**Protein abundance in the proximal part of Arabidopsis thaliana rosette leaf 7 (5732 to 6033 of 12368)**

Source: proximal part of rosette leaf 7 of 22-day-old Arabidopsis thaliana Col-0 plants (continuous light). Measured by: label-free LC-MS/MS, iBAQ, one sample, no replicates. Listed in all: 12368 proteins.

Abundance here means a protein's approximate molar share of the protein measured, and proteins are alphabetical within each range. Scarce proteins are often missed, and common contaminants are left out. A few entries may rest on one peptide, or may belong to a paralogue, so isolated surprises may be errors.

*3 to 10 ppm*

| gene | accession | description |
| --- | --- | --- |
| AAA1 | Q9SEX2 | Katanin p60 ATPase-containing subunit A1 |
| ABA4 | Q8LFP9 | Protein ABA DEFICIENT 4, chloroplastic |
| ABCI11 | Q8LEF6 | ABC transporter I family member 11, chloroplastic |
| ACX2 | O65201 | Acyl-coenzyme A oxidase 2, peroxisomal |
| AHL15 | Q9M2S3 | AT-hook motif nuclear-localized protein 15 |
| AMSH3 | Q5PNU3 | AMSH-like ubiquitin thioesterase 3 |
| AOX4 | Q56X52 | Ubiquinol oxidase 4, chloroplastic/chromoplastic |
| APC7 | Q8VY89 | Anaphase-promoting complex subunit 7 |
| ARAC4 | Q38919 | Rac-like GTP-binding protein ARAC4 |
| ARAC6 | Q9SBJ6 | Rac-like GTP-binding protein ARAC6 |
| ARAD1 | Q6DBG8 | Probable arabinosyltransferase ARAD1 |
| ARL8C | Q8W4C8 | ADP-ribosylation factor-like protein 8c |
| ASK10 | Q39019 | Shaggy-related protein kinase kappa |
| At1g04780 | AT1G04780 | (thale cress) hypothetical protein |
| At1g06840 | C0LGD7 | Probable LRR receptor-like serine/threonine-protein kinase At1g06840 |
| At1g10140 | AT1G10140 | At1g10140 |
| AT1G10300 | AT1G10300 |  |
| At1g11303 | Q9SXB5 | G-type lectin S-receptor-like serine/threonine-protein kinase At1g11303 |
| At1g14820 | AT1G14820 | AT1G14820 protein |
| At1g15200 | AT1G15200 | Pinin/SDK/MemA protein domain-containing protein |
| At1g16960 | AT1G16960 | DC-UbP/UBTD2 N-terminal domain-containing protein |
| At1g17330 | AT1G17330 | HD/PDEase domain-containing protein |
| At1g18470 | AT1G18470 | RING-type domain-containing protein |
| At1g18700 | AT1G18700 | DNAJ heat shock N-terminal domain-containing protein |
| At1g19430 | Q9LN50 | Probable methyltransferase PMT28 |
| At1g19860 | Q56XU4 | Zinc finger CCCH domain-containing protein 6 |
| At1g23460 | AT1G23460 | endo-polygalacturonase |
| At1g25420 | AT1G25420 | Uncharacterized protein At1g25420 |
| At1g27100 | AT1G27100 | (thale cress) hypothetical protein |
| At1g27900 | Q93Y16 | Probable pre-mRNA-splicing factor ATP-dependent RNA helicase DEAH4 |
| At1g31410 | AT1G31410 | Uncharacterized protein At1g31410 |
| At1g36050 | AT1G36050 | Uncharacterized protein At1g36050 |
| At1g36320 | AT1G36320 | Uncharacterized protein |
| At1g47840 | Q9FZG4 | Hexokinase-like 1 protein |
| At1g51410 | AT1G51410 | NAD-dependent epimerase/dehydratase domain-containing protein |
| At1g51720 | AT1G51720 | glutamate dehydrogenase (NADP(+)) |
| At1g53645 | AT1G53645 | Uncharacterized protein At1g53645 |
| At1g53880 | AT1G53880 | Translation initiation factor eIF2B subunit alpha |
| At1g56290 | AT1G56290 | CwfJ-like family protein |
| At1g62630 | Q9SI85 | Probable disease resistance protein At1g62630 |
| At1g64355 | AT1G64355 | 1-acyl-sn-glycerol-3-phosphate acyltransferase |
| At1g65220 | AT1G65220 | W2 domain-containing protein |
| At1g66180 | AT1G66180 | Peptidase A1 domain-containing protein |
| At1g67900 | Q9C9V6 | BTB/POZ domain-containing protein At1g67900 |
| At1g75130 | AT1G75130 | Putative cytochrome P450 |
| At1g75980 | AT1G75980 | Single hybrid motif superfamily protein |
| At2g02160 | Q9ZUM0 | Zinc finger CCCH domain-containing protein 17 |
| At2g04900 | AT2G04900 | Transmembrane protein 256 homolog |
| At2g15590 | AT2G15590 | Uncharacterized protein |
| At2g20010 | AT2G20010 | Gls protein (DUF810) |
| At2g20020 | Q9SL79 | CRS2-associated factor 1, chloroplastic |
| At2g21195 | AT2G21195 | Uncharacterized protein |
| At2g22120 | AT2G22120 | RING-CH-type domain-containing protein |
| At2g22270 | AT2G22270 | Hematological/neurological-like protein |
| At2g30700 | AT2G30700 | GPI-anchored protein |
| At2g31820 | AT2G31820 | Ankyrin repeat family protein |
| At2g39750 | O22285 | Probable methyltransferase PMT11 |
| At2g41600 | AT2G41600 | Mitochondrial glycoprotein family protein |
| At3g01210 | AT3G01210 | RRM domain-containing protein |
| At3g01810 | AT3G01810 | Uncharacterized protein At3g01810 |
| At3g02420 | AT3G02420 | AT3g02420/F16B3_5 |
| At3g02650 | P0C896 | Small ribosomal subunit protein mS80 (rPPR6) |
| At3g09540 | AT3G09540 | Pectate lyase |
| At3g09890 | AT3G09890 | (thale cress) hypothetical protein |
| At3g12030 | AT3G12030 | Calcium load-activated calcium channel |
| At3g12760 | AT3G12760 | Defective in cullin neddylation protein |
| At3g15590 | Q9LRP6 | Pentatricopeptide repeat-containing protein At3g15590, mitochondrial |
| At3g17380 | AT3G17380 | TRAF-like family protein |
| At3g21300 | AT3G21300 | Uncharacterized protein At3g21300 |
| At3g21950 | AT3G21950 | S-adenosyl-L-methionine-dependent methyltransferases superfamily protein |
| At3g22980 | AT3G22980 | Elongation factor-like 1 |
| At3g23760 | AT3G23760 | (thale cress) hypothetical protein |
| At3g25805 | AT3G25805 | Transmembrane protein |
| At3g33530 | AT3G33530 | Transducin family protein / WD-40 repeat family protein |
| At3g45310 | Q8RWQ9 | Thiol protease aleurain-like |
| At3g45740 | AT3G45740 | Hydrolase family protein / HAD-superfamily protein |
| At3g48195 | AT3G48195 | Uncharacterized protein At3g48195 |
| At3g49601 | AT3G49601 | Pre-mRNA-splicing factor |
| At3g51330 | AT3G51330 | Eukaryotic aspartyl protease family protein |
| AT3G51610 | AT3G51610 |  |
| At3g53100 | Q0WPI9 | GDSL esterase/lipase At3g53100 |
| At3g58760 | AT3G58760 | Integrin-linked protein kinase family |
| AT3G62200 | AT3G62200 |  |
| At3g62240 | AT3G62240 | Putative zinc-finger protein |
| At3g62450 | AT3G62450 | (thale cress) hypothetical protein |
| AT3G62840 | AT3G62840 |  |
| At4g01935 | AT4G01935 | Insulin-induced protein |
| At4g03120 | Q56XE4 | U1 small nuclear ribonucleoprotein C |
| At4g08310 | AT4G08310 | AT4G08310 protein |
| At4g09760 | Q9SZ92 | Probable choline kinase 3 |
| At4g10110 | AT4G10110 | At4g10100 |
| AT4G14000 | AT4G14000 |  |
| AT4G15820 | AT4G15820 |  |
| AT4G16330 | AT4G16330 |  |
| At4g16710 | AT4G16710 | (thale cress) hypothetical protein |
| At4g17270 | Q9M0M4 | Putative MO25-like protein At4g17270 |
| At4g24340 | AT4G24340 | At4g24340 |
| At4g24880 | AT4G24880 | Snurportin-1 |
| At4g25940 | Q8VYT2 | Putative clathrin assembly protein At4g25940 |
| At4g26130 | AT4G26130 | AT4g26130/F20B18_240 |
| At4g26160 | Q8LEK4 | Thioredoxin-like 2-1, chloroplastic |
| At4g26650 | AT4G26650 | HnRNP-like protein |
| At4g26790 | Q8VY93 | GDSL esterase/lipase At4g26790 |
| At4g27120 | Q94C53 | DDRGK domain-containing protein 1 |
| At4g31570 | AT4G31570 | Nucleoporin |
| At4g35500 | AT4G35500 | non-specific serine/threonine protein kinase |
| At4g38890 | Q9T0J6 | tRNA-dihydrouridine(47) synthase [NAD(P)(+)]-like |
| At5g01260 | AT5G01260 | Carbohydrate-binding-like fold |
| At5g04600 | AT5G04600 | (thale cress) hypothetical protein |
| At5g09880 | AT5G09880 | Splicing factor-like protein |
| At5g14460 | AT5G14460 | tRNA pseudouridine(55) synthase |
| At5g14990 | AT5G14990 | WPP domain associated protein |
| AT5G17440 | AT5G17440 |  |
| At5g18250 | AT5G18250 | Transmembrane protein |
| At5g18460 | AT5G18460 | Neprosin PEP catalytic domain-containing protein |
| At5g18630 | AT5G18630 | Alpha/beta-Hydrolases superfamily protein |
| At5g19540 | AT5G19540 | Thermosome subunit gamma |
| At5g20220 | AT5G20220 | Zinc knuckle (CCHC-type) family protein |
| At5g22480 | AT5G22480 | Zinc finger ZPR1-type domain-containing protein |
| AT5G23200 | AT5G23200 |  |
| At5g25240 | AT5G25240 | Stress induced protein |
| At5g26330 | AT5G26330 | At5g26330 |
| At5g27410 | Q9ASR4 | Branched-chain-amino-acid aminotransferase-like protein 2 |
| At5g27970 | AT5G27970 | ARM repeat superfamily protein |
| At5g35200 | Q9LHS0 | Putative clathrin assembly protein At5g35200 |
| AT5G39600 | AT5G39600 |  |
| AT5G40660 | AT5G40660 |  |
| At5g42720 | AT5G42720 | Beta-1,3-glucanase-like protein |
| AT5G42830 | AT5G42830 |  |
| At5g43910 | AT5G43910 | PfkB-like carbohydrate kinase family protein |
| At5g45020 | AT5G45020 | AT5g45020/K21C13_21 |
| At5g47330 | AT5G47330 | Uncharacterized protein |
| At5g49900 | AT5G49900 | Non-lysosomal glucosylceramidase |
| At5g50380 | AT5G50380 | Exocyst subunit Exo70 family protein |
| At5g51140 | Q9LU60 | RNA pseudouridine synthase 7 |
| At5g52180 | AT5G52180 | Dbj|BAA83359.1 |
| At5g53045 | AT5G53045 | At5g53043 |
| At5g53330 | AT5G53330 | (thale cress) hypothetical protein |
| At5g56850 | AT5G56850 | Uncharacterized protein |
| At5g57345 | AT5G57345 | Uncharacterized protein At5g57345 |
| At5g59480 | AT5G59480 | Putative ripening-related protein-like |
| At5g59500 | AT5G59500 | Uncharacterized protein At5g59500 |
| At5g61660 | AT5G61660 | AT5G61660 protein |
| At5g61910 | AT5G61910 | DCD (Development and Cell Death) domain protein |
| At5g63410 | AT5G63410 | Protein kinase domain-containing protein |
| At5g64160 | AT5G64160 | (thale cress) hypothetical protein |
| At5g65490 | Q9LSM5 | Protein ecdysoneless homolog |
| At5g65910 | AT5G65910 | BSD domain-containing protein |
| B''DELTA | Q9SLI8 | Probable serine/threonine protein phosphatase 2A regulatory subunit B''delta |
| B'THETA | Q8LF36 | Serine/threonine protein phosphatase 2A 57 kDa regulatory subunit B' theta isoform |
| B1L | Q9M9U5 | Protein BYPASS1-LIKE |
| BHLH111 | Q9FYJ6 | Transcription factor bHLH111 |
| BIG1 | F4JSZ5 | Brefeldin A-inhibited guanine nucleotide-exchange protein 1 |
| BLH2 | Q9SW80 | BEL1-like homeodomain protein 2 |
| BRR2C | Q9FNQ1 | DExH-box ATP-dependent RNA helicase DExH14 |
| BSL3 | Q9SHS7 | Serine/threonine-protein phosphatase BSL3 |
| C/VIF1 | F4HWQ8 | Cell wall / vacuolar inhibitor of fructosidase 1 |
| CAMTA2 | Q6NPP4 | Calmodulin-binding transcription activator 2 |
| CAMTA6 | Q9LSP8 | Calmodulin-binding transcription activator 6 |
| CAR8 | O49303 | Protein C2-DOMAIN ABA-RELATED 8 |
| CDC73 | Q9LJ87 | Protein CDC73 homolog |
| CKL5 | Q9ZUP4 | Casein kinase 1-like protein 5 |
| CKX4 | Q9FUJ2 | Cytokinin dehydrogenase 4 |
| CLC-G | P60300 | Putative chloride channel-like protein CLC-g |
| COBL7 | Q8GZ17 | COBRA-like protein 7 |
| COBL9 | Q9FJ13 | COBRA-like protein 9 |
| CPK12 | Q42396 | Calcium-dependent protein kinase 12 |
| CPK28 | Q9FKW4 | Calcium-dependent protein kinase 28 |
| CPK8 | Q42438 | Calcium-dependent protein kinase 8 |
| CPK9 | Q38868 | Calcium-dependent protein kinase 9 |
| CPLS1 | Q9SX29 | ATP-dependent Clp protease adapter protein CLPS1, chloroplastic |
| CRK41 | O23081 | Cysteine-rich receptor-like protein kinase 41 |
| CRPK1 | Q93YN1 | Cold-responsive protein kinase 1 |
| CSLD3 | Q9M9M4 | Cellulose synthase-like protein D3 |
| CYP65 | Q9FJX0 | Peptidyl-prolyl cis-trans isomerase CYP65 |
| CYP71B23 | Q9LTM0 | Cytochrome P450 71B23 |
| CYP71B31 | Q9SCN2 | Cytochrome P450 71B31 |
| CYP72A15 | Q9LUC5 | Cytochrome P450 72A15 |
| DCAF1 | Q9M086 | DDB1- and CUL4-associated factor homolog 1 |
| DCP2 | Q8GW31 | mRNA-decapping enzyme subunit 2 |
| DEK1 | Q9SMM8 | DEK domain-containing chromatin-associated protein 1 |
| DIR14 | Q9T019 | Dirigent protein 14 |
| DTX46 | Q8W4G3 | Protein DETOXIFICATION 46, chloroplastic |
| EER5 | Q8GWE6 | Enhanced ethylene response protein 5 |
| ELF9 | AT5G16260 |  |
| ENDO4 | F4JJL0 | Endonuclease 4 |
| ENODL1 | Q9FN39 | Early nodulin-like protein 1 |
| EXO1 | Q8L6Z7 | Exonuclease 1 |
| FPP4 | Q0WSY2 | Filament-like plant protein 4 |
| GCS1 | F4HTM3 | Mannosyl-oligosaccharide glucosidase GCS1 |
| GFT1 | Q84L08 | GDP-fucose transporter 1 |
| GLO5 | O49506 | Glycolate oxidase 3 |
| GNAT9 | Q8S8E7 | GCN5-related N-acetyltransferase 9 |
| GOS11 | Q9LMP7 | Golgi SNAP receptor complex member 1-1 |
| GPAT9 | Q8GWG0 | Glycerol-3-phosphate acyltransferase 9 |
| GRIP | Q8S2T0 | Protein GRIP |
| GRXS2 | Q8L8Z8 | Monothiol glutaredoxin-S2 |
| GSTL1 | Q6NLB0 | Glutathione S-transferase L1 |
| GTE4 | Q9LNC4 | Transcription factor GTE4 |
| GYRBC | Q9SS38 | DNA gyrase subunit B, chloroplastic |
| HHT1 | Q94CD1 | Omega-hydroxypalmitate O-feruloyl transferase |
| IDD6 | Q8RWX7 | Protein indeterminate-domain 6, chloroplastic |
| IMPA3 | O04294 | Importin subunit alpha-3 |
| IREH1 | F4J6F6 | Probable serine/threonine protein kinase IREH1 |
| IRX10 | Q9FZJ1 | Probable beta-1,4-xylosyltransferase IRX10 |
| JAL9 | F4IB95 | Jacalin-related lectin 9 |
| JAR1 | Q9SKE2 | Jasmonoyl--L-amino acid synthetase JAR1 |
| JJJ1 | Q9C911 | DNAJ protein JJJ1 homolog |
| KCS11 | O48780 | 3-ketoacyl-CoA synthase 11 |
| KMS1 | Q5XF36 | Vacuole membrane protein KMS1 |
| KTI12 | Q9LMH0 | Protein KTI12 homolog |
| L2HGDH | Q9LES4 | L-2-hydroxyglutarate dehydrogenase, mitochondrial |
| LAP3 | Q8RX72 | Leucine aminopeptidase 3, chloroplastic |
| LCV1 | Q8VY49 | Protein LIKE COV 1 |
| LECRKS1 | Q9M9E0 | L-type lectin-domain containing receptor kinase S.1 |
| LPPD | Q9M2G7 | Lipid phosphate phosphatase delta |
| MAD2 | Q9LU93 | Mitotic spindle checkpoint protein MAD2 |
| MAG2 | Q9STU3 | RINT1-like protein MAG2 |
| MCM4 | Q0WVF5 | DNA replication licensing factor MCM4 |
| MDH3 | Q9FJU0 | Malate dehydrogenase 3, cytoplasmic |
| MED18 | Q9SJZ6 | Mediator of RNA polymerase II transcription subunit 18 |
| MHK | P43294 | Serine/threonine-protein kinase MHK |
| MIP3 | F4IP69 | Sec1 family domain-containing protein MIP3 |
| MLO2 | Q9SXB6 | MLO-like protein 2 |
| NBR1 | Q9SB64 | Protein NBR1 homolog |
| ndhT | Q9SMS0 | NAD(P)H-quinone oxidoreductase subunit T, chloroplastic |
| NOP2A | Q9FG73 | 25S rRNA (cytosine-C(5))-methyltransferase NOP2A |
| NSL1 | Q9SGN6 | MACPF domain-containing protein NSL1 |
| NUP43 | Q24JJ9 | Nuclear pore complex protein NUP43 |
| OM64 | F4KCL7 | Outer envelope protein 64, mitochondrial |
| PAD2 | O24616 | Proteasome subunit alpha type-7-B |
| PAE6 | Q84JS1 | Pectin acetylesterase 6 |
| PAL4 | Q9SS45 | Phenylalanine ammonia-lyase 4 |
| PAP29 | Q9FMK9 | Probable inactive purple acid phosphatase 29 |
| PDE318 | AT1G80770 |  |
| PER63 | Q9FL16 | Peroxidase 63 |
| PEX1 | Q9FNP1 | Peroxisomal ATPase PEX1 |
| PGM | Q8GY96 | Phosphoglycerate mutase-like protein |
| PGPP1 | Q9LXR9 | Phosphatidylglycerophosphate phosphatase 1, chloroplastic/mitochondrial |
| PHOX3 | F4K487 | Protein PHOX3 |
| PKL | Q9S775 | CHD3-type chromatin-remodeling factor PICKLE |
| PLP3B | Q8LCV1 | Thioredoxin domain-containing protein PLP3B |
| PMI2 | Q9C9N6 | Protein PLASTID MOVEMENT IMPAIRED 2 |
| POSF21 | Q04088 | Probable transcription factor PosF21 |
| PPD7 | F4J7A7 | PsbP domain-containing protein 7, chloroplastic |
| PRP40A | B6EUA9 | Pre-mRNA-processing protein 40A |
| PSD | Q7PC79 | Exportin-T |
| PUMPKIN | Q9LSA9 | Uridylate kinase PUMPKIN, chloroplastic |
| PUX13 | Q9C5G7 | Plant UBX domain-containing protein 13 |
| PYRP2 | Q9LDD5 | 5-amino-6-(5-phospho-D-ribitylamino)uracil phosphatase, chloroplastic |
| RABA2D | Q9FIF9 | Ras-related protein RABA2d |
| RAD51 | P94102 | DNA repair protein RAD51 homolog 1 |
| RANBPM | F4HYD7 | Ran-binding protein M homolog |
| RD22 | Q08298 | BURP domain protein RD22 |
| REIL1 | Q8H1G5 | Cytoplasmic 60S subunit biogenesis factor REI1 homolog 1 |
| RLP26 | O49328 | Receptor like protein 26 |
| RP2 | Q9MAC9 | Pyruvate, phosphate dikinase regulatory protein 2 |
| RPL13AC | Q9SVR0 | Large ribosomal subunit protein uL13x |
| RPS15B | Q9FY66 | Small ribosomal subunit protein uS19z |
| RRP45B | Q9M209 | Exosome complex component RRP45B |
| rsgA | Q4V399 | Small ribosomal subunit biogenesis GTPase RsgA 1, mitochondrial |
| SAL3 | Q8GY63 | Probable 3'(2'),5'-bisphosphate nucleotidase 3 |
| SCD2 | Q8RWD5 | Coiled-coil domain-containing protein SCD2 |
| SCE1 | Q42551 | SUMO-conjugating enzyme SCE1 |
| SCYL2B | Q9C9H8 | SCY1-like protein 2 B |
| SEH1 | Q93VR9 | Protein SEH1 |
| SETH3 | Q9M1T1 | Probable arabinose 5-phosphate isomerase |
| SK2 | Q8GY88 | Shikimate kinase 2, chloroplastic |
| SKS1 | Q8VXX5 | Monocopper oxidase-like protein SKS1 |
| sks10 | AT4G28090 |  |
| SNX2B | B9DFS6 | Sorting nexin 2B |
| SRK2D | Q39192 | Serine/threonine-protein kinase SRK2D |
| SSL6 | Q9SD05 | Protein STRICTOSIDINE SYNTHASE-LIKE 6 |
| STL1 | O22943 | Probable glycosyltransferase STELLO1 |
| SUVH9 | Q9T0G7 | Histone-lysine N-methyltransferase family member SUVH9 |
| SVR1 | Q8L960 | Putative ribosomal large subunit pseudouridine synthase SVR1, chloroplastic |
| SWEETIE | F4HRS2 | Protein SWEETIE |
| SYP52 | Q94KK7 | Syntaxin-52 |
| TAT3 | Q9SK47 | Probable aminotransferase TAT3 |
| TCX5 | Q9SZD1 | Protein tesmin/TSO1-like CXC 5 |
| TFCD | Q8L5R3 | Tubulin-folding cofactor D |
| THE1 | Q9LK35 | Receptor-like protein kinase THESEUS 1 |
| THO3 | Q9FKT5 | THO complex subunit 3 |
| THO5B | F4K4J0 | THO complex subunit 5B |
| TIM8 | Q9XGY4 | Mitochondrial import inner membrane translocase subunit TIM8 |
| TOM2AH1 | Q9SVU4 | Tetraspanin-20 |
| TPS9 | Q9LRA7 | Probable alpha,alpha-trehalose-phosphate synthase [UDP-forming] 9 |
| UBA1B | Q9SHZ5 | UBP1-associated proteins 1B |
| UGT76B1 | Q9C768 | UDP-glycosyltransferase 76B1 |
| UKL1 | Q9FKS0 | Uridine/cytidine kinase UKL1, chloroplastic |
| UMK2 | Q6NMK6 | Probable UMP-CMP kinase 2 |
| UPS2 | Q9ZQ89 | Ureide permease 2 |
| VAR3 | Q8S9K3 | Zinc finger protein VAR3, chloroplastic |
| VHA-B3 | Q8W4E2 | V-type proton ATPase subunit B3 |
| VIL1 | Q9LHF5 | VIN3-like protein 1 |
| WDR26 | Q9FNN2 | WD repeat-containing protein 26 homolog |
| WRKY1 | Q9SI37 | WRKY transcription factor 1 |
| XGD1 | Q94AA9 | Xylogalacturonan beta-1,3-xylosyltransferase |
| XI-H | F4JM19 | Myosin-14 |
| XPO1B | F4IZR5 | Protein EXPORTIN 1B |
| XRN4 | Q9FQ04 | 5'-3' exoribonuclease 4 |
| XXT1 | Q9LZJ3 | Xyloglucan 6-xylosyltransferase 1 |